## LPE 14:0

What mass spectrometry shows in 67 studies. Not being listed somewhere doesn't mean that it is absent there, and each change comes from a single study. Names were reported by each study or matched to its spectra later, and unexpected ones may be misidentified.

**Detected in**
feces (Mus musculus) — 8 studies
feces (Homo sapiens) — 7 studies
colon contents (Mus musculus) — 3 studies
cecal contents (Gallus gallus) — 2 studies
cultured cells (Helicobacter pylori) — 2 studies
cultured cells (Klebsiella pneumoniae) — 2 studies
coral fragment (Acropora digitifera) — 1 study
salivary gland (Aedes aegypti) — 1 study
cultured cells (Alexandrium pacificum) — 1 study
cultured cells (Bacteroides fragilis) — 1 study
rumen fluid (Bos grunniens) — 1 study
MDBK cells (Bos taurus) — 1 study
rumen fluid (Bos taurus) — 1 study
root (Brassica rapa) — 1 study
semen (Capra hircus) — 1 study
rectal contents (Capra hircus) — 1 study
rumen fluid (Capra hircus) — 1 study
uterus (Capra hircus) — 1 study
hindgut (Cyprinus carpio) — 1 study
hindgut (Cyprinus carpio with Aeromonas hydrophila) — 1 study
whole adult (Drosophila melanogaster) — 1 study
cultured cells (Escherichia coli) — 1 study
cecum (Gallus gallus) — 1 study
HepG2 cells (Homo sapiens) — 1 study
HEK293T cells (Homo sapiens) — 1 study
HK-2 cells (Homo sapiens) — 1 study
HEK293 cells (Homo sapiens) — 1 study
AGS cells (Homo sapiens) — 1 study
saliva (Homo sapiens) — 1 study
breast cancer cell lines (Homo sapiens) — 1 study
intestinal contents (Micropterus salmoides) — 1 study
chondrocytes (Mus musculus) — 1 study
liver (Mus musculus) — 1 study
oral squamous cell carcinoma (Mus musculus) — 1 study
blood plasma (Mus musculus) — 1 study
milk (Mus musculus) — 1 study
stomach (Mus musculus) — 1 study
grain (Oryza sativa) — 1 study
colonic contents (Ovis aries) — 1 study
cultured cells (Pasteurella multocida) — 1 study
feces (Rattus norvegicus) — 1 study
cultured cells (Salmonella enterica) — 1 study
cecal content (Sus scrofa) — 1 study
milk (Sus scrofa) — 1 study
blubber (Tursiops truncatus) — 1 study
cultured cells (Vibrio harveyi) — 1 study
enrichment culture (microbial community) — 1 study

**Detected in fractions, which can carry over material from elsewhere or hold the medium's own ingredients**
flight muscle, mitochondria (Drosophila melanogaster) — 1 study
cultured cells, extracellular vesicles (Shewanella oneidensis) — 1 study
synthetic bacterial community culture, culture medium (microbial community) — 1 study

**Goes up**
multiplex Hd2/Hd4/Hd5/GS3/GN1a/Sd1 mutant vs wild type — dehusked grain of Hassawi red rice (Oryza sativa) — 2.1× (n=3)

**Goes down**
Scytosiphon lomentaria polysaccharides vs untreated — Vibrio harveyi cells — 2.4× (n=6)
azithromycin exposure vs no antibiotic — feces of male C57BL/6J mice — 44× (n=10)
3-bromopyruvate (2 h) vs water vehicle — human Hep-G2 hepatoblastoma cells — 2.1× (n=4)
menadione (2 h) vs DMSO vehicle — human Hep-G2 hepatoblastoma cells — 1.6× (n=4)
simvastatin (2 h) vs DMSO vehicle — human Hep-G2 hepatoblastoma cells — 2.5× (n=4)
high-fat diet vs control diet — intestinal contents of largemouth bass (Micropterus salmoides) — 1.8× (n=6)